Title: Small molecules in human stool from a fatty liver disease cohort (HILIC, positive ion mode)

This study examined gut fungi in metabolic dysfunction-associated steatotic liver disease (MASLD) and collected stool from patients and healthy controls. Fecal extracts were analysed by untargeted hydrophilic-interaction liquid chromatography-mass spectrometry in positive ion mode. Patients and controls are combined here to show the general make-up of human feces.

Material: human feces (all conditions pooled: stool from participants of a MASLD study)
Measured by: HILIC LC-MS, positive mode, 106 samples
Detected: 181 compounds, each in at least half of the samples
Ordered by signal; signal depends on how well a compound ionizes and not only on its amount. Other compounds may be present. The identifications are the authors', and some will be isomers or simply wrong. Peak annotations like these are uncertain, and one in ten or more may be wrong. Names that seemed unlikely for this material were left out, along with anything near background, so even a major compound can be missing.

5-Aminovaleric acid betaine
2-Piperidone
Leucine
N-Acetylcadaverine
SPB 18:0;O2
Leu-Ile
12-Ketolithocholic acid
Phenylalanine
1-Methylguanine
Choline
Deoxycarnitine
Adenosine
Lysine
Palmitoylethanolamide
Arginine
LPE 16:0
Ile-Phe
Deoxyadenosine
Methionine
Cytosine
LPC 16:0
Histamine
Urobilin
NAE 18:2
5-Aminopentanoic acid
Nicotinic acid
N1,N8-Diacetylspermidine
Thiamine
Phe-Val
Deoxyinosine
Met-Ile
CAR 18:0
ADMA
Alanine
CAR 16:0
N6,N6,N6-Trimethyllysine
LPC 18:0
Urocanic acid
NAE 18:1
Citrulline
Stachydrine
Ile-Pro
CAR 18:1
Histidine
Phe-Pro
Guanine
Tryptophan
Riboflavin
Stearoyl ethanolamide
N-Acetylputrescine
Tyr-Ile
GABA
Arg-Ala
N-Acetylarginine
Thr-Val
Leu-Gly
Xanthine
Bilirubin
Ile-His
Lys-Ala
N-Carbamoylputrescine
N2-Acetyllysine
N8-Acetylspermidine
Ornithine
Lys-Pro
Met-Val
Methionine sulfoxide
Inosine
Arg-Gly
Stigmasterol
Ile-Ala
Pipecolic acid
Lys-Leu
PC 34:2
Carnitine
N1,N12-Diacetylspermine
Threonine
Val-Pro
LPC 18:2
LPE 18:1
CAR 20:4
Ile-Gly
PC 16:0_20:4
Leu-Arg
N1-Acetylspermine
Trigonelline
2-Aminobutyric acid
Val-Gly
Piperine
1-Methyladenine
LPC 14:0
Trp-Pro
Aspartic acid
His-Pro
Arg-Val
Glutamine
LPE 18:0
Val-Tyr
Ile-Asp
Tyramine
Palmitamide
Phe-Ala
Cer 18:1;O2/16:0
N6-Methyllysine
1-Methylimidazoleacetic acid
Thr-Pro
1-Methylhistidine
Tyr-Pro
Ala-Pro
Glu-Lys
gamma-Glu-Ile
Leu-Leu
Gly-Lys
Arg-Glu
Serine
CAR 10:0
CAR 2:0
CAR 10:1
Acetoin
DG 18:2_18:2
N6-Methyladenosine
Imidazoleacetic acid
3-Methylcrotonylglycine
Ser-Pro
CAR 14:0
Guanosine
Glycodeoxycholic acid
Ala-Ala
Asn-Ile
1-Methylxanthine
Phenethylamine
Pyroglutamylproline
Asn-Arg
Lys-Asn
N1-Methyl-2-pyridone-5-carboxamide
Pyroglutamylvaline
Ser-Phe
PC 16:0_16:0
Lys-Thr
4-Hydroxyproline
N6-Acetyllysine
LPE 18:2
Lys-Tyr
Ile-Tyr
Asn-Val
Arg-Trp
Arg-Asn
Pyridoxamine
Phe-Gly
LPA 18:2
Dihydrouracil
CAR 3:0
Creatine
2-Aminoadipic acid
Met-Pro
Lys-Phe
Arg-Pro
Coproporphyrin III
Ala-Trp
SM 34:1;O2
HexCer 18:1;O2/16:0
Nicotinamide
PC 38:4
Saccharopine
Glycocholic acid
PC 38:6
1-Methylhistamine
Arg-Met
1-Methylnicotinamide
Arg-Asp
Tryptamine
CAR 4:0;OH
Gly-His
CAR 12:0
CAR 18:3
CAR 14:2
Asp-Gly
CAR 5:0
CAR 4:0
S-Adenosylmethionine
NAD+

Several of the most prominent compounds come from bacterial breakdown of lysine, including 5-aminovaleric acid betaine, 2-piperidone, N-acetylcadaverine and 5-aminopentanoic acid. Free amino acids such as leucine and phenylalanine rank high, together with many dipeptides, which is consistent with protein digestion in the gut. Diet-derived compounds such as stachydrine and piperine are detected as well, alongside urobilin, a microbial product of bilirubin.